# Bile acid composition of mouse caecal content on normal chow at the start of a diet time course

Caecal content was collected from young male C57BL/6J mice fed standard chow at day 0 of a high-fat diet time course. A targeted panel of unconjugated and taurine-conjugated bile acids was measured. In mice the primary bile acids include cholic acid, chenodeoxycholic acid and the rodent-specific muricholic acids, mostly secreted as taurine conjugates. Gut bacteria deconjugate these and convert them into secondary bile acids such as deoxycholic, lithocholic, omega-muricholic and hyodeoxycholic acid.

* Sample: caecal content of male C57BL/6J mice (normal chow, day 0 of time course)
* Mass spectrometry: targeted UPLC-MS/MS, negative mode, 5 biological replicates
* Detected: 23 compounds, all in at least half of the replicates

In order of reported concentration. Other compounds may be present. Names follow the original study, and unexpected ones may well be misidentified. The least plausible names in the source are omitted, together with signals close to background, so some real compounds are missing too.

| rank | metabolite |
| --- | --- |
| 1 | omega-Muricholic acid |
| 2 | Deoxycholic acid |
| 3 | beta-Muricholic acid |
| 4 | 7-Ketodeoxycholic acid |
| 5 | Hyocholic acid |
| 6 | Lithocholic acid |
| 7 | Ursodeoxycholic acid |
| 8 | alpha-Muricholic acid |
| 9 | Cholic acid |
| 10 | Murocholic acid |
| 11 | Chenodeoxycholic acid |
| 12 | Hyodeoxycholic acid |
| 13 | Tauro-alpha-muricholic acid |
| 14 | Isolithocholic acid |
| 15 | 7-Ketolithocholic acid |
| 16 | Tauro-omega-muricholic acid |
| 17 | Taurocholic acid |
| 18 | Taurochenodeoxycholic acid |
| 19 | Taurohyodeoxycholic acid |
| 20 | Taurodeoxycholic acid |
| 21 | Taurolithocholic acid |
| 22 | Tauroursodeoxycholic acid |
| 23 | Tauro-beta-muricholic acid |

Unconjugated bile acids dominate, led by omega-muricholic acid, deoxycholic acid and beta-muricholic acid.